## Polar metabolites in shoots of unsalted Lotus japonicus Gifu plants

Whole shoots of the model legume Lotus japonicus (ecotype Gifu) were harvested after 28 days of greenhouse growth in soil irrigated with nutrient solution without added salt. The plants were vegetative and had no root nodules. Shoots were frozen in liquid nitrogen in the middle of the light period, and their polar extract was derivatized and profiled by gas chromatography–mass spectrometry.

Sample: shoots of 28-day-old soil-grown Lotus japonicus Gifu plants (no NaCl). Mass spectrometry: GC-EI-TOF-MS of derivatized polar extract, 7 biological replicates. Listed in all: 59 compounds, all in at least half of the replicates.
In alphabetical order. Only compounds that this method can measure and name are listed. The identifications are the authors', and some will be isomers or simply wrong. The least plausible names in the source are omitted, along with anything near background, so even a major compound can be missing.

4-Hydroxybenzoic acid; 4-Hydroxycinnamic acid; 4-O-Methyl-myo-inositol; Adenosine; Alanine; Asparagine; Aspartic acid; Benzoic acid; cis-Aconitic acid; Citric acid; Dehydroascorbic acid; Erythronic acid; Ethanolamine; Ferulic acid; Fructose; Fumaric acid.
GABA; Galactinol; Galactose; Glucose; Glucose 6-phosphate; Glutamic acid; Glutamine; Glyceric acid; Glycerol; Glycine; Glycolic acid; Homoserine; Isoleucine; Lactic acid; Leucine; Lysine.
Malic acid; Malonic acid; Maltose; myo-Inositol; Nicotinic acid; Oxalic acid; Palmitic acid; Phenylalanine; Phosphate; Pinitol; Pipecolic acid; Proline; Putrescine; Raffinose; Ribose; Serine.
Shikimic acid; Spermidine; Stearic acid; Succinic acid; Sucrose; Threonic acid; Threonine; Trehalose; Tyrosine; Uracil; Xylose.

The list covers the expected core of a green shoot's polar metabolism: sugars such as sucrose, glucose, fructose and raffinose, organic acids of the TCA cycle, amino acids and polyols. It also includes the methylated inositols pinitol and 4-O-methyl-myo-inositol, which are characteristic of legumes.